## Lipids of human MOLT-4 T-cell acute lymphoblastic leukemia cells (negative-ion lipidomics)

MOLT-4 is a T-cell acute lymphoblastic leukemia line without HTLV-1 infection. It was profiled as a comparison for adult T-cell leukemia lines. Cell pellets were extracted with methyl tert-butyl ether/methanol and measured by reverse-phase LC-MS in negative-ion mode.

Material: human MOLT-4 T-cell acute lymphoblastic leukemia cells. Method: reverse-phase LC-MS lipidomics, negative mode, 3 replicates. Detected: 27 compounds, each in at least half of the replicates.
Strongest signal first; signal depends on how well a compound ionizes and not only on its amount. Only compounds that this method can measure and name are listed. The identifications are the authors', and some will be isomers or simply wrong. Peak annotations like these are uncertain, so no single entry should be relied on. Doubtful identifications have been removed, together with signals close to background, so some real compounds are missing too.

Rank,Compound
1,PE 18:0_18:1
2,PE 18:0_18:2
3,PI 18:1_20:4
4,PE 16:0_18:1
5,Cer 18:0;O2/16:0
6,Cer 18:1;O2/24:0
7,PE 18:1_22:6
8,CL 16:0_18:0_18:1_18:2
9,Cer 18:0;O2/22:0
10,Cer 18:1;O2/22:0
11,LPE 18:1
12,GM3 18:1;O2/16:0
13,PS 18:1_18:1
14,CL 16:0_16:0_18:1_18:2
15,Cer 18:1;O2/14:0
16,UDP-N-acetylglucosamine
17,LPE P-16:0
18,FA 22:4
19,CL 18:0_18:1_18:2_20:4
20,Cer 18:1;O2/20:0
21,GM3 18:1;O2/24:1
22,CL 16:0_16:0_18:2_18:2
23,LPC 20:4
24,Cer 18:1;O2/16:0
25,LPC O-18:1
26,PE P-18:0/22:6
27,LPC 22:5

Phosphatidylethanolamines with saturated and monounsaturated or linoleoyl chains dominate the top of the list. The dihydroceramide Cer 18:0;O2/16:0, a precursor in de novo sphingolipid synthesis, ranks among the leading signals. Cardiolipins and GM3 gangliosides are also detected.